Acisoga

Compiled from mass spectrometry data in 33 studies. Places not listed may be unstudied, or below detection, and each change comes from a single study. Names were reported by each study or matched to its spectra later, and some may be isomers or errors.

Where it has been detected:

  blood plasma (Homo sapiens)	14 studies
  blood serum (Homo sapiens)	4 studies
  feces (Homo sapiens)	4 studies
  urine (Homo sapiens)	3 studies
  breast milk (Homo sapiens)	2 studies
  HEK293 cells (Homo sapiens)	1 study
  saliva (Homo sapiens)	1 study
  colostrum (Homo sapiens)	1 study
  bronchial epithelial lining fluid (Homo sapiens)	1 study
  sputum (Homo sapiens)	1 study
  meconium (Homo sapiens)	1 study
  pancreas (Homo sapiens)	1 study
  liver (Mus musculus)	1 study
  blood serum (Mus musculus)	1 study
  supragingival dental plaque (microbial community with Homo sapiens)	1 study

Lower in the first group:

  fasting blood plasma of adults in an inpatient feeding trial; ultra-processed diet vs unprocessed diet (2 weeks each, crossover): 2.1x (n=20)
  urine (spot and 24-h) of adults in an inpatient feeding trial; ultra-processed diet vs unprocessed diet (2 weeks each, crossover): 1.8x (n=20)